== Metabolites detected in rabbit longissimus dorsi muscle by targeted LC-MS/MS (negative ion mode) ==

Longissimus dorsi, the long back muscle that gives the loin cut, was taken from 70-day-old meat rabbits of two breeds, Shuxing No.1 and Yila, raised under the same conditions. Small pieces of frozen muscle were extracted in aqueous methanol and screened against a library of known compounds using reverse-phase liquid chromatography with triple-quadrupole multiple reaction monitoring in negative ion mode. The list gives the compounds reported across all animals, without amounts.

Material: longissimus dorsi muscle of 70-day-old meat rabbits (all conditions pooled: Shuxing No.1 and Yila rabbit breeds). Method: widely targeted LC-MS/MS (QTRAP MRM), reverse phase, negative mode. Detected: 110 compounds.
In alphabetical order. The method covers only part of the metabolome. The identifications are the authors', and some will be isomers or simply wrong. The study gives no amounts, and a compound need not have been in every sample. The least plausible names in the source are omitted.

1-Methylhistidine; 13-HODE; 2-Aminoadipic acid; 2-Hydroxy-3-methylbutyric acid; 2-Hydroxybutyric acid; 2-Hydroxyglutaric acid; 2-Hydroxyisobutyric acid; 2-Hydroxyisocaproic acid; 3-Hydroxybutyric acid; 3-Hydroxyisovaleric acid; 3-Ureidopropionic acid; 4-Hydroxyphenylacetic acid; 4-Pyridoxic acid; Adipic acid; Ala-Ala; Ala-Glu.
Ala-Ser; AMP; Arachidic acid; Arachidonic acid; Asparagine; Aspartic acid; Carbamoylaspartic acid; Carnosine; Citrulline; CMP; CMP-N-acetylneuraminic acid; Cystathionine; Cysteine-glutathione disulfide; Deoxyguanosine; Deoxyuridine; dGMP.
Docosahexaenoic acid; EPA; FA 16:1; FA 18:2; FA 18:3; FA 22:4; Fructose 1,6-bisphosphate; Fructose 6-phosphate; Glucose; Glucose 6-phosphate; Glucuronic acid; Glutamic acid; Glutamine; Glutaric acid; Glutathione; Gly-Gly.
Glycine; Hippuric acid; His-Ala; His-Ile; Histidine; Hypotaurine; Hypoxanthine; Ile-His; Ile-Tyr; Ile-Val; IMP; Isocitric acid; Isovalerylglycine; Kynurenine; Lactic acid; Lauric acid.
Leu-Ile; Leu-Tyr; LPA 16:0; LPA 18:1; LPE 16:0; LPE 16:1; LPE 18:0; LPE 18:1; LPE 18:2; LPE 20:4; LPE 22:4; LPE 22:5; LPE 22:6; Lys-Gly; Malic acid; Mannose.
Methylmalonic acid; Myristic acid; N-Acetylglucosamine; N-Acetylneuraminic acid; Pantothenic acid; Phe-Ile; Phosphocreatine; Phosphoethanolamine; Pro-Asn; Pro-Asp; Pro-Gly; Ribulose 5-phosphate; Ser-Ala; Serine; Succinic acid; Taurine.
Threonine; Thymidine; Tyr-Val; UDP; UDP-N-acetylgalactosamine; Uridine; Urocanic acid; Val-Ala; Val-Asn; Val-Asp; Val-His; Val-Thr; Xanthine; Xylulose 5-phosphate.

The detected compounds reflect a working skeletal muscle: phosphocreatine, AMP and IMP from the energy-buffering and purine pathways, glycolytic sugar phosphates such as glucose 6-phosphate and fructose 1,6-bisphosphate, lactic acid, and the histidine dipeptide carnosine. Lysophosphatidylethanolamines and free polyunsaturated fatty acids such as arachidonic acid and DHA are also well represented. Many short dipeptides are named, but this kind of assay often cannot tell isomers apart (leucine from isoleucine, for example), so the exact sequences are tentative.